Secondary metabolites across root and stem tissues of kava (Piper methysticum)

Seven tissues were sampled from dried, mature kava plants of the Loa Leka cultivar from Fiji. The root tissues were crown root peel, peeled crown root, whole crown root and lateral root; the stem tissues were stem peel, peeled stem and whole stem. Ethanol extracts were profiled by reverse-phase LC-MS in negative mode, and compounds were annotated by accurate mass. Traditional kava drinks are made from peeled roots, and the kavalactones are considered the active sedative constituents.

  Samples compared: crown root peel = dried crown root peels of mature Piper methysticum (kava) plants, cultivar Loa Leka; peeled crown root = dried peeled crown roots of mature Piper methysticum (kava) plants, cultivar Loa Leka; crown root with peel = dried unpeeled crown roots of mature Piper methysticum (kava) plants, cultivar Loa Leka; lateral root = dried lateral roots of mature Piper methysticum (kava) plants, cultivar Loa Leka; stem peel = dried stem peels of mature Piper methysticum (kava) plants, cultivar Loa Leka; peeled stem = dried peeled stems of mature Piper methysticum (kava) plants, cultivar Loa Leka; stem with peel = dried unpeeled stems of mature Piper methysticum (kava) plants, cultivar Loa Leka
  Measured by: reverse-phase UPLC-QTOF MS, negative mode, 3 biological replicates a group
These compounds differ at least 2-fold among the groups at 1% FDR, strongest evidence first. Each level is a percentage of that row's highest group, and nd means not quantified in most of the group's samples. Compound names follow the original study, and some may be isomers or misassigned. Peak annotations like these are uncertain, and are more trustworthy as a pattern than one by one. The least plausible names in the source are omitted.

metabolite,crown root peel,peeled crown root,crown root with peel,lateral root,stem peel,peeled stem,stem with peel
Bornyl ferulate,51,27,40,100,8,14,14
Bornyl caffeate,40,24,21,100,12,11,14
Bornyl p-coumarate,69,52,35,100,24,30,25
Dihydrokavain,79,100,40,77,82,71,20
Flavokawain B,63,88,73,100,73,61,40
Methysticin,85,100,57,89,43,67,41
11-Hydroxy-12-methoxydihydrokawain,78,89,100,95,60,47,45
Dihydromethysticin,65,100,54,70,98,91,46

Bornyl ferulate, bornyl caffeate and bornyl p-coumarate peak in lateral root and are markedly lower in all stem tissues, giving the clearest root–stem split. Kavalactone signals such as dihydrokavain and dihydromethysticin differ much less between roots and stems in this negative-mode data.